Asp-Ser

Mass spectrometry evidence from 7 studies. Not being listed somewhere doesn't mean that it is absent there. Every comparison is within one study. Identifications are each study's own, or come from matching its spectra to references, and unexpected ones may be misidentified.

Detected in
intestinal contents (Acrossocheilus fasciatus): 1 study
fruiting body (Auricularia heimuer): 1 study
cultured cells (Bacillus siamensis): 1 study
HCT116 cells (Homo sapiens): 1 study
intestinal contents (Siniperca chuatsi): 1 study
cultured cells (Staphylococcus aureus): 1 study

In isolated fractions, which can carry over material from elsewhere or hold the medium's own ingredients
cell suspension culture, soluble fraction (Arabidopsis thaliana): 1 study